Serum metabolites in pulmonary tuberculosis compared with healthy adults (Homo sapiens)

Fasting blood serum from adults with post-primary pulmonary tuberculosis and from healthy volunteers was extracted with acetonitrile and profiled by untargeted reverse-phase liquid chromatography–mass spectrometry in positive ion mode. The study sought blood markers that help tell tuberculosis apart from lung cancer, two conditions whose symptoms and imaging can look alike. Post-primary tuberculosis is the reactivation or reinfection form of the disease that typically affects the lungs of adults.

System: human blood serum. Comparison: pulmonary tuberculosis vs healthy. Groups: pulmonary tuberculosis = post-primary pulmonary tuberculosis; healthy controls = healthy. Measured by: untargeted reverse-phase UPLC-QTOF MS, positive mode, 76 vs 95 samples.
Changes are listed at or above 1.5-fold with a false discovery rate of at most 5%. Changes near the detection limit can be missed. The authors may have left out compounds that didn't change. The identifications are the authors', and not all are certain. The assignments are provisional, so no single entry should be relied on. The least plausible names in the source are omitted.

Of 4 compounds compared, none was higher and 1 lower in “pulmonary tuberculosis” than in “healthy controls”.

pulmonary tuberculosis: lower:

| compound | factor | replicates agreeing | q |
| --- | --- | --- | --- |
| Phe-Phe | 1.5x | 41/51 | 4e-05 |

The dipeptide phenylalanylphenylalanine is lower in tuberculosis serum than in healthy serum. Tuberculosis patients were recruited at a different hospital from the healthy volunteers, so differences in sample handling between sites cannot be fully excluded.